PC 40:1

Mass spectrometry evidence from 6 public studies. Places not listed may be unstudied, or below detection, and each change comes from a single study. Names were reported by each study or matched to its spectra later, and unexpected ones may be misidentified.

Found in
* young adult (Caenorhabditis elegans); 1 study
* breast milk (Homo sapiens); 1 study
* blood serum (Homo sapiens); 1 study
* esophageal squamous cell carcinoma cells (Homo sapiens); 1 study
* blood plasma (Macaca mulatta with Plasmodium knowlesi); 1 study
* blood plasma (Rattus norvegicus); 1 study

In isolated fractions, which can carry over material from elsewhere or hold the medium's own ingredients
* bone marrow, blood plasma (Macaca mulatta with Plasmodium knowlesi); 1 study